# Serum withdrawal for 24 hours in human ciPTEC-14.4 proximal tubule epithelial cells

Human ciPTEC-14.4 proximal tubule epithelial cells were moved from their usual serum-containing medium to serum-free medium for 24 hours under normal oxygen. This serum-starved state is the vehicle baseline for a chemical ischemia model, in which the cells also receive antimycin A and 2-deoxy-D-glucose. Polar metabolites were measured by hydrophilic-interaction LC-MS against standards.

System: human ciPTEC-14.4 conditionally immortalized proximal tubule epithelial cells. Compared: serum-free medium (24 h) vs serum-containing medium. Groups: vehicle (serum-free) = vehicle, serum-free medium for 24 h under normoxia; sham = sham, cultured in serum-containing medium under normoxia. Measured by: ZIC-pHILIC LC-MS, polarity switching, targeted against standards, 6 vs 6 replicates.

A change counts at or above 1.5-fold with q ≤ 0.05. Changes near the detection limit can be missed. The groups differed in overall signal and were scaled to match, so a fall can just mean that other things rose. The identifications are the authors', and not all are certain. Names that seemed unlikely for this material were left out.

Of 96 compounds tested, 9 were higher and 12 lower in “vehicle (serum-free)” than in “sham”.

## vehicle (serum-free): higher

| name | factor | replicates agreeing |
| --- | --- | --- |
| Orotic acid | 35x | 6/6 |
| Sedoheptulose 7-phosphate | 23x | 6/6 |
| Glycerol 3-phosphate | 15x | 6/6 |
| Carbamoylaspartic acid | 9.2x | 6/6 |
| Hexose phosphate | 7.9x | 6/6 |
| Acetyl-CoA | 3.2x | 6/6 |
| N-Acetylglutamic acid | 3x | 6/6 |
| Phosphoenolpyruvic acid | 2.3x | 6/6 |
| FAD | 1.9x | 6/6 |

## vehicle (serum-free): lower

| molecule | factor | replicates agreeing |
| --- | --- | --- |
| Ophthalmic acid | 82x | 6/6 |
| Creatinine | 12x | 6/6 |
| Creatine | 10x | 6/6 |
| Citrulline | 3.1x | 6/6 |
| Malic acid | 3x | 6/6 |
| cis-Aconitic acid | 2.7x | 6/6 |
| Nicotinamide | 2.4x | 6/6 |
| Glutamine | 2.1x | 6/6 |
| UDP-N-acetylglucosamine | 1.6x | 6/6 |
| Pyruvic acid | 1.6x | 6/6 |
| Lactic acid | 1.6x | 6/6 |
| 2-Oxoglutaric acid | 1.5x | 6/6 |

Without serum, the pyrimidine synthesis intermediates carbamoylaspartate and orotate rise strongly, along with sedoheptulose 7-phosphate, glycerol 3-phosphate and hexose phosphate. Creatine and creatinine fall about tenfold, and ophthalmic acid falls far more steeply, about 80-fold. Serum brings many small molecules with it, so some of these falls may reflect a lost supply rather than altered synthesis.